Small molecules in human fingertip sweat across a caffeine capsule time course

Sweat was collected by holding a small filter-paper disc between thumb and index finger for one minute. Adult volunteers provided samples before and at intervals up to 27 hours after swallowing a 200 mg caffeine capsule, following a caffeine-free period. The filters were extracted in acidified water and analysed by reverse-phase LC-MS/MS in positive ion mode. Caffeine is broken down in the liver, mainly by CYP1A2, into paraxanthine, theobromine and theophylline, and then into methylxanthines and methyluric acids.

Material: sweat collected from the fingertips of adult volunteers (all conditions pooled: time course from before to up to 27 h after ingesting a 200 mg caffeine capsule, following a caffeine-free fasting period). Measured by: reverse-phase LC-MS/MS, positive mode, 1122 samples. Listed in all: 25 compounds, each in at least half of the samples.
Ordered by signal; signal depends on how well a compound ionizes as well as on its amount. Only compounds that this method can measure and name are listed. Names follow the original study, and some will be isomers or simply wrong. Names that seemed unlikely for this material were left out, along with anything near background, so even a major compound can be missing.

Tyrosine
Asparagine
Phenylalanine
Paraxanthine
Pyroglutamic acid
Theobromine
Trigonelline
Arginine
Betaine
Ornithine
Kynurenine
Methionine
Histidine
Caffeine
Glutamine
Allantoin
Taurine
Serine
Indolelactic acid
Tryptophan
1-Methylxanthine
Proline
Hypoxanthine
Creatinine
Stachydrine

Free amino acids such as tyrosine, asparagine and phenylalanine rank highest, along with pyroglutamic acid, with arginine also prominent, consistent with the amino-acid-rich secretion and skin-surface material on fingertips. Caffeine and its demethylated products paraxanthine, theobromine and 1-methylxanthine are all detected; because samples from before the dose and from late time points are pooled, and because signal strength depends on how well each compound ionizes, their ranking does not show their relative concentrations. Trigonelline and stachydrine are dietary compounds, not products of the caffeine capsule. The many measurements are repeated time-point samples, each run in technical duplicate, from a much smaller number of volunteers.